# Lipids in untreated mouse small intestinal epithelial (MSIE) cells, reverse-phase positive-mode LC-MS

Immortalized mouse small intestinal epithelial (MSIE) cells were grown in RPMI 1640 with insulin-transferrin-selenium and 5% fetal bovine serum. The cell pellets were extracted with methanol and profiled by untargeted LC-MS/MS. This reverse-phase positive-ion method is tuned to hydrophobic molecules such as phospholipids, sphingolipids, diacylglycerols and sterols.

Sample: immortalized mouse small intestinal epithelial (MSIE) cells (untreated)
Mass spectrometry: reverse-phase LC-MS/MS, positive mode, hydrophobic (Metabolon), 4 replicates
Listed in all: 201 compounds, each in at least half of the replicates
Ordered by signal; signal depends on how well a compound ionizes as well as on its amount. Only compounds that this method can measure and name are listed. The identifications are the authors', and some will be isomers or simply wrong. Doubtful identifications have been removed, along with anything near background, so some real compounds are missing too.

Cer 18:1;O2/16:0; PC 16:0_18:1; PC 16:0_18:2; PC 18:0_18:1; Cholesterol; PC 18:0_18:2 (tentative); PC 18:1_18:1; SM 34:1;O2; PC 16:0_16:0; Cer 34:2;O2 (tentative); Cer 42:3;O2 (tentative); PC 16:0_20:3 (tentative); Cer 18:1;O2/18:0 (tentative); LPC 16:0; PS 18:0_18:1; Sphingosine; PC O-16:0/16:0 (tentative); PC 18:1_18:2 (tentative); PE P-16:0/20:4 (tentative); PC 16:0_20:4; LPC 18:1; PC 18:0_20:3 (tentative).
PE P-16:0/18:1 (tentative); PE 18:0_18:1; PC O-16:0/18:2 (tentative); PC 16:0_18:0; PE 18:0_20:4; PE P-18:0/20:4 (tentative); PC 16:0_16:1 (tentative); Cer 18:0;O2/16:0; PE 16:0_18:1; PE P-18:0/18:1; PC 18:0_20:4; PE 18:0_20:3 (tentative); PE 18:1_18:1; HexCer 18:1;O2/16:0; PE 18:0_18:2 (tentative); Cer 38:1;O2 (tentative); Cer 18:2;O2/22:0 (tentative); PI 18:0_20:4; SM 18:1;O2/24:1 or SM 18:2;O2/24:0 (tentative); PC O-16:0/18:0 (tentative); PC 14:0_16:0; PS 18:0_18:2.
PC 18:1_20:1 (tentative); LPC 18:0; PC 18:1_20:3 (tentative); PC O-18:0/18:2 (tentative); Cer 32:1;O2 (tentative); PE 18:1_20:4 (tentative); LPE 18:0; PC O-16:0/20:4 (tentative); DG 16:0_18:1 (tentative); PC 17:0_18:1 (tentative); PE P-18:0/18:2 (tentative); Cer 17:1;O2/16:0 (tentative); PE 16:0_18:2; DG 18:1_18:1 (tentative); PE 18:1_18:2 (tentative); PC 38:2 (tentative); PS 18:0_20:3 (tentative); Sphingadienine; PE P-18:1/18:1 (tentative); PC 16:0_18:3 (tentative); SM 18:1;O2/24:0; LPE 18:1.
PC P-16:0/18:1 (tentative); PE 16:0_20:4 (tentative); PC 15:0_16:0 (tentative); LPE P-16:0 (tentative); PC 16:1_18:2 (tentative); PS 16:0_18:1; LPC O-16:0; DG 16:0_18:2 (tentative); PE O-18:0/18:1 (tentative); LPC 18:2 (tentative); Cer 35:1;O2 (tentative); SM 18:1;O2/22:0 (tentative); SM 42:3;O2 (tentative); PC 17:0_18:2 (tentative); DG 18:1_18:2; DG 18:0_20:4 (tentative); SM 18:1;O2/18:0; PC P-16:0/16:0 (tentative); LPC 16:1 (tentative); SM 18:2;O2/16:0 or SM 18:1;O2/16:1 (tentative); PE P-16:0/18:2 (tentative); DG 18:0_18:2 (tentative).
LPE P-18:0 (tentative); Cer 40:2;O2 (tentative); PI 18:1_20:4 (tentative); PC O-18:1/18:2 (tentative); SM 38:1;O2 (tentative); PC 18:0_22:5 (tentative); LPE 16:0; LPE P-18:1 (tentative); HexCer 18:1;O2/24:1 (tentative); PE O-18:0/18:2 (tentative); LPC 20:3 (tentative); PC 18:2_18:2; DG 18:1_20:4 (tentative); PS 18:0_20:4; LPC O-18:1 (tentative); Sphinganine; PC O-18:0/20:4 (tentative); PE P-18:0/22:5 (tentative); PC 18:2_20:4 (tentative); PG 16:0_18:1; PC P-16:0/16:1 (tentative); SM 18:1;O2/22:1 or SM 18:2;O2/22:0 or SM 16:1;O2/24:1 (tentative).
PC P-16:0/18:2 (tentative); PC 18:0_22:4 (tentative); PI 18:0_20:3 (tentative); LPC 18:2; HexCer 18:1;O2/18:0; LPC 20:1 (tentative); PC 15:0_18:2 (tentative); alpha-Tocopherol; DG 16:0_20:4 (tentative); PC P-16:0/20:4 (tentative); LacCer 18:1;O2/16:0; PE 18:0_22:4 (tentative); SM 18:1;O2/14:0 or SM 16:1;O2/16:0 (tentative); Heme; PC P-18:0/18:1; PC 16:0_20:5 (tentative); PE 18:0_22:5 (tentative); PE P-16:0/22:6 (tentative); LPC O-18:0 (tentative); DG 16:0_16:0 (tentative); DG 14:0_18:1 or DG 16:0_16:1 (tentative); PS 18:0_22:4 (tentative).
LPE 18:2 (tentative); PE 18:0_22:6 (tentative); PI 16:0_20:4 (tentative); PE 16:0_16:1 (tentative); LPC P-16:0 (tentative); PC 16:0_22:6; SM 33:1;O2 (tentative); Cer 18:0;O2/18:0 (tentative); LPE 20:1 (tentative); PC 18:0_18:0; PC 14:0_20:4 (tentative); SM 18:1;O2/23:0 (tentative); PS 18:0_22:5 (tentative); PE 16:0_16:0 (tentative); Oleoyl ethanolamide; LPC 20:2 (tentative); PE P-18:0/22:6 (tentative); SM 18:1;O2/18:1 or SM 18:2;O2/18:0; PC 18:0_22:6; Phytosphingosine; SM 35:1;O2; Desmosterol.
PC 18:1_22:6 (tentative); DG 18:2_20:4 (tentative); PI 18:0_18:2; PS 18:0_22:6 (tentative); PE 16:0_18:0 (tentative); Palmitoylethanolamide; LPC 14:0; PE P-18:1/22:6 (tentative); PC 17:0_20:4 (tentative); PE 16:0_20:5 (tentative); PE O-18:0 (tentative); Stearoyl ethanolamide; DG 34:3 (tentative); PC P-18:0/20:4; Cholest-4-en-3-one; PG 16:0_16:1 (tentative); LPE O-16:0 (tentative); DG 18:2_18:2 (tentative); Cer 18:0;O3/16:0; DG 16:0_18:3 (tentative); SM 36:0;O2 (tentative); SM 38:2;O2 (tentative).
Cer 18:1;O2/16:0;OH; PE 16:0_22:6 (tentative); PE 18:1_22:6 (tentative); SPH 17:1;O2; SM 41:2;O2 (tentative); LPC 15:0 (tentative); LPC 24:1 (tentative); PC 20:0_20:4 (tentative); LPC 24:0; CAR 18:0; LPC 22:4 (tentative); CAR 16:0; LPC 14:0 (tentative); PE 18:2_20:4 (tentative); SM 39:1;O2 (tentative); PC P-18:0/22:6 (tentative); LPC 20:0; PC P-16:0/22:6 (tentative); DG 18:2_22:6 (tentative); PC 15:0_22:6 (tentative); gamma-Tocopherol or beta-Tocopherol; LPC 22:6 (tentative).
DG 18:0_22:6 (tentative); SM 37:1;O2 (tentative); Palmitoylcholine.

Ceramide d18:1/16:0 gives the strongest signal, followed by phosphatidylcholines carrying 16:0, 18:0 and 18:1 chains. Plasmalogen phosphatidylethanolamines with 20:4 are also well represented. Signal strength depends on how readily each lipid class ionizes, so rankings across classes are only approximate.